== Plasma metabolites of mice fed a low-fat control diet ==

Blood plasma from mice kept on a low-fat control diet was profiled by untargeted liquid chromatography–mass spectrometry. These mice were the reference group in a study of how high-fat feeding and dietary lysine restriction affect obesity-related anxiety-like behaviour, gut microbes and their metabolites. Lysine is an essential amino acid that mice must get from food.

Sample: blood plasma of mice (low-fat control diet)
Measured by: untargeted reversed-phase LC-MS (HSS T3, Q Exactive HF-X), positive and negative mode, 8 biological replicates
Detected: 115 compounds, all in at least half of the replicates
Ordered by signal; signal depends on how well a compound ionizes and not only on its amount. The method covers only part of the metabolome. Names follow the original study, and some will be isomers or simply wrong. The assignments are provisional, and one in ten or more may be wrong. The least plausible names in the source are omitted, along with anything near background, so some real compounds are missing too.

LPC 18:2; LPC 18:1; LPC 22:6; LPC 20:4; PC 16:0_18:2; PC 16:0_18:1; PC 16:0_20:3; PC 18:0_18:2; LPC 20:3; PC 16:0_22:6; PC 16:0_20:4; Isocitric acid; Citric acid; LPC 20:5; LPC 18:3; LPC 17:0; LPC O-16:0; PC 18:0_22:6; CAR 18:1; CAR 2:0; LPC 22:5; CAR 16:0; Phenol sulfate.
Creatine; Sphinganine; LPC 14:0; DG 18:1_18:2; LPE 22:6; LPE 20:4; p-Cresol sulfate; CAR 14:0; CAR 4:0; Indoxyl sulfate; Aconitic acid; LPC 15:0; Proline; LPE 18:0; LPE 18:2; LPC P-16:0; Gly-Hyp; LPE 16:0; Malic acid; CAR 12:0; CAR 3:0; Tryptophan; CAR 6:0.
2-Methylbutyrylcarnitine; PC 18:1_20:4; AMP; Glutamine; Biliverdin; PC 18:1_22:6; LPE 22:5; Threonic acid; 2-Hydroxyisocaproic acid; 2-Oxoglutaric acid; N1-Methyl-2-pyridone-5-carboxamide; PC 16:0_20:5; LPE 20:3; LPA 16:0; Deoxycarnitine; Indolelactic acid; Pyroglutamic acid; 12,13-DiHOME; LPA 20:4; Gluconic acid; CAR 8:0; LPC 20:2; Uric acid.
Corticosterone; SDMA; Glutarylcarnitine; 5'-Methylthioadenosine; Cysteine-glutathione disulfide; Alanine; Allantoin; CAR 14:0;OH; Pantothenic acid; CAR 10:0;OH; CAR 4:0;OH; Glu-Ile; LPE P-16:0; gamma-Glu-Phe; 2-Aminobutyric acid; Nicotinamide; Sphingosine; 9,10-DiHOME; LPE 16:1; 5-Hydroxytryptophan; 2-Oxoadipic acid; Taurodeoxycholic acid; S1P.
Cytidine; Glutamic acid; Adipic acid; Citrulline; 3-Phosphoglyceric acid; Ethylmalonic acid; Phenyllactic acid; 4-Pyridoxic acid; Thymidine; Isovalerylglycine; N-Acetylaspartic acid; Riboflavin; Uracil; Ornithine; Pseudouridine; Kynurenic acid; Kynurenine; N-Acetylglutamic acid; Indole-3-acetic acid; Aspartic acid; Xanthurenic acid; Glu-Ala; Orotic acid.

Lysophosphatidylcholines and phosphatidylcholines with linoleate, oleate, arachidonate or docosahexaenoate chains lead the list, which is typical of plasma extracted with organic solvent. Acylcarnitines, citric and isocitric acid, and creatine follow. Several sulfated compounds made from gut-bacterial products also appear: phenol sulfate, p-cresol sulfate and indoxyl sulfate.